**Metabolite changes in mouse bone marrow-derived macrophages after 6 h of LPS (positive ion mode)**

Bone marrow-derived macrophages from C57BL/6 mice were stimulated with E. coli lipopolysaccharide (LPS) for 6 hours and compared with unstimulated cells. LPS activates TLR4, increasing glycolytic flux and inducing nitric oxide synthase, which converts arginine to nitric oxide and citrulline. Polar metabolites were measured by HILIC LC-MS in positive ion mode.

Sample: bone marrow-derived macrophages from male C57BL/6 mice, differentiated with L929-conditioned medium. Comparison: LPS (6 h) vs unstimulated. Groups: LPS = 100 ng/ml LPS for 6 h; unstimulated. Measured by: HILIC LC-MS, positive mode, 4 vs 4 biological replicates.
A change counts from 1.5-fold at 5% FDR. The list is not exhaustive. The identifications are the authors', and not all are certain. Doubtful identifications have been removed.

Of 74 compounds tested, 10 were higher and 2 lower in “LPS” than in “unstimulated”.

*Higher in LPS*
S-Lactoylglutathione: 5.1-fold, 4/4 agree, q=0.02; CAR 16:1: 3.7-fold, 4/4 agree, q=0.03; Argininosuccinic acid: 3.2-fold, 4/4 agree, q=0.0001; Citrulline: 2.5-fold, 4/4 agree, q=0.003; UDP: 2.2-fold, 4/4 agree, q=0.005; CAR 4:0: 2.1-fold, 4/4 agree, q=0.003; NADP+: 1.9-fold, 4/4 agree, q=0.03; Phosphocreatine: 1.9-fold, 4/4 agree, q=0.02; NAD+: 1.6-fold, 4/4 agree, q=0.03; Guanidoacetic acid: 1.6-fold, 4/4 agree, q=0.03.

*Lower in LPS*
N6,N6,N6-Trimethyllysine: 1.6-fold, 4/4 agree, q=0.003; Deoxycytidine: 1.6-fold, 4/4 agree, q=0.006.

S-Lactoylglutathione, formed when glutathione detoxifies the glycolytic by-product methylglyoxal, shows the largest increase. Citrulline and argininosuccinate both rise, in line with increased arginine turnover. NAD+ and NADP+ are higher, while trimethyllysine and deoxycytidine are modestly lower.